**Polar metabolites in feces of mice gavaged with Rhizopus microsporus (HILIC, negative ion mode)**

Mice were given Rhizopus microsporus var. rhizopodiformis by oral gavage, and their feces were collected for metabolite profiling. This fungus belongs to the order Mucorales and was found enriched in the gut of people with metabolic-associated fatty liver disease. Extracts were analysed by hydrophilic interaction chromatography with mass spectrometry in negative ion mode, which favours acids such as bile acids and fatty acids.

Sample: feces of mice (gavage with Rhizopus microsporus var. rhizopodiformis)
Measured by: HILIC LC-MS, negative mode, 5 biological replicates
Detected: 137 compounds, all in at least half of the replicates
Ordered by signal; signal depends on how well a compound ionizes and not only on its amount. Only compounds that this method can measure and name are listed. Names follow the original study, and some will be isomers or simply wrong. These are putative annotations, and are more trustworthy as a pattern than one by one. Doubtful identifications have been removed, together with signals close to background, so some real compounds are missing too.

Ketoleucine; beta-Muricholic acid; 7-Ketolithocholic acid; Palmitic acid; Uracil; Taurodeoxycholic acid; 3-Methyl-2-oxobutanoic acid; Tauro-beta-muricholic acid; Arachidonic acid; Deoxycholic acid; p-Cresol sulfate; Indoxyl sulfate; Pyruvic acid; Pentadecanoic acid; Isovaleric acid.
Stearic acid; FA 20:1; 7-Ketodeoxycholic acid; Palmitoleic acid; Thymine; Pantothenic acid; Lactic acid; FA 22:6; Myristic acid; FA 20:2; Allantoin; beta-Alanine; Butyric acid; Tyr-His; Deoxyuridine.
Val-Ile; Dehydrolithocholic acid; Pyroglutamic acid; Hydroxyisocaproic acid; Leu-Leu; Thymidine; Docosapentaenoic acid; Isovalerylglycine; 2-Hydroxy-3-methylbutyric acid; N-Acetylgalactosamine; alpha-Linolenic acid; Lithocholic acid 3-sulfate; 4-Hydroxyphenylacetic acid; 2-Oxo-4-methylthiobutanoic acid; N-Acetylmethionine.
2-Oxobutanoic acid; Phenol sulfate; 5-Methyluridine; 13-HODE; Desaminotyrosine; Benzoic acid; N-Acetylmuramic acid; Propionic acid; Phenyllactic acid; Phenylacetic acid; Pro-Leu; Xanthosine; EPA; Thr-Leu; Pseudouridine.
Orotic acid; Gly-Ile; Caproic acid; Leu-Phe; 1-Methylxanthine; Glyceric acid; 4-Acetamidobutanoic acid; Glycine; 2-Oxoglutaric acid; Fructose; N-Acetylneuraminic acid; Taurolithocholic acid; Hydroxyphenyllactic acid; Azelaic acid; Phosphate.
Glu-Leu; Thr-Phe; Hippuric acid; N-Acetylglutamic acid; Val-Ser; Ala-Ile; 3-Hydroxy-3-methylglutaric acid; 2-Oxoadipic acid; Stercobilin; Malic acid; Asparagine; Tyr-Leu; Ser-Ala; Sebacic acid; Glycolic acid.
myo-Inositol; Maltotriose; Oxalic acid; Uric acid; Ala-Val; Acetylglycine; 5-Hydroxyindoleacetic acid; Malonic acid; Val-Ala; N-Acetylaspartic acid; Glucuronic acid; Val-Met; Pro-Ala; Gly-Val; Gly-Phe.
2-Hydroxyglutaric acid; Glutaric acid; Threonic acid; Ala-Gly; Pimelic acid; Pantoic acid; Thr-Ala; Val-Asp; Ala-Ala; gamma-Glu-Phe; Pro-Gln; Leu-Lys; Ser-Glu; Gly-Pro; Lys-Gln.
Ala-Glu; Ala-Lys; Lys-Pro; Fumaric acid; Val-Lys; Lys-Asn; Ser-Ser; Ala-Asp; Trp-Gln; Gly-Ser; 2-Aminoadipic acid; Met-Glu; cis-Aconitic acid; gamma-Glu-Glu; Lys-Asp.
Carbamoylaspartic acid; Ser-Asp.

Mouse bile acids are prominent near the top. They include beta-muricholic, 7-ketolithocholic, taurodeoxycholic and tauro-beta-muricholic acids. Branched-chain keto acids, long-chain fatty acids and microbial sulfates such as p-cresol sulfate and indoxyl sulfate are also abundant.